Title: Serum amines in the inactive carrier phase of chronic hepatitis B compared with healthy adults

Inactive carriers of hepatitis B virus are HBeAg-negative, have persistently normal ALT and have low HBV DNA, so viral activity and liver inflammation are minimal. Serum from treatment-naive patients in this phase was compared with serum from healthy controls on a targeted amino acid and biogenic amine platform.

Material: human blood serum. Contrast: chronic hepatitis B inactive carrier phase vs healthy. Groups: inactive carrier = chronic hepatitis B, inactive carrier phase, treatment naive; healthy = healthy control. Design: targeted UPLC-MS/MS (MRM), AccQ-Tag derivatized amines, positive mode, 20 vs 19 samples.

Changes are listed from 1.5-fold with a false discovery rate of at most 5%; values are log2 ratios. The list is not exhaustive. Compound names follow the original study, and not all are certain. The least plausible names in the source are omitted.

Of 24 compounds tested, none was higher and 1 lower in “inactive carrier” than in “healthy”.

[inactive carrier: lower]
compound,log2 ratio,same direction in
gamma-Glu-Gln,-0.7,17/20

Gamma-glutamylglutamine, a gamma-glutamyl dipeptide, is modestly lower in the patients.